## Serum metabolites of uninfected female C57BL/6 mice by negative-mode reversed-phase LC-MS

Blood serum from healthy, untreated and uninfected adult female C57BL/6 mice was extracted with cold methanol and acetonitrile. The extract was analysed by reversed-phase liquid chromatography–mass spectrometry in negative ion mode. These mice served as the untreated baseline in a study of gut microbiota and bladder infection with uropathogenic Escherichia coli.

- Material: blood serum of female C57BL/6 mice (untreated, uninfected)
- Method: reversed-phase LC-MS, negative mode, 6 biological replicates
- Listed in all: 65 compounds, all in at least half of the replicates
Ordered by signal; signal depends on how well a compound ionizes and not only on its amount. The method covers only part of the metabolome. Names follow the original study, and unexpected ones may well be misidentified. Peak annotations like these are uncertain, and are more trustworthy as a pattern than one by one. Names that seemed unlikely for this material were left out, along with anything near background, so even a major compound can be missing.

- LPC 16:0
- LPC 18:2
- LPC 18:1
- PC 16:0_18:2
- LPC 20:4
- LPC 22:6
- PC 18:0_18:2
- Indoxyl sulfate
- LPC 16:1
- LPE 22:6
- LPE 20:4
- LPC 20:3
- LPE 18:2
- LPC 20:5
- LPI 20:4
- LPC 18:3
- Citric acid
- LPE 18:1
- LPC 14:0
- SM 18:1;O2/16:0
- Taurochenodeoxycholic acid
- Tauro-beta-muricholic acid
- LPC 20:2
- Phenol sulfate
- LPC 20:1
- Hippuric acid
- LPC O-16:0
- Equol sulfate
- LPC P-18:0
- 4-Ethylphenyl sulfate
- Pantothenic acid
- PI 16:0_18:2
- 7-Ketodeoxycholic acid
- LPA 18:2
- LPI 18:2
- LPE 16:1
- p-Cresol glucuronide
- LPE 22:5
- Tryptophan
- LPE 22:4
- 12,13-DiHOME
- LPC P-16:0
- LPC O-18:0
- gamma-Glu-Ile
- N-Acetyltryptophan
- LPE P-16:0
- Uric acid
- N-Acetylphenylalanine
- N-Acetylleucine
- Thymidine
- 12-HETE
- Chenodeoxycholic acid
- gamma-Glu-Phe
- Hexadecanedioic acid
- Phenyllactic acid
- Deoxyuridine
- 4Z,15E-Bilirubin IXa
- Equol 4'-O-glucuronide
- Lysine
- Indoxyl glucuronide
- Biliverdin
- Tyrosine
- 1-Methylhistidine
- Alanine
- Deoxycholic acid; found in 4 of 6

The strongest signals are lysophosphatidylcholines, led by the 16:0, 18:2 and 18:1 species. This is typical of serum extracts measured in this mode. Further down are many compounds that depend on gut bacteria and are conjugated by the host, such as indoxyl sulfate, phenol sulfate, hippuric acid, equol sulfate and p-cresol glucuronide, alongside taurine-conjugated bile acids.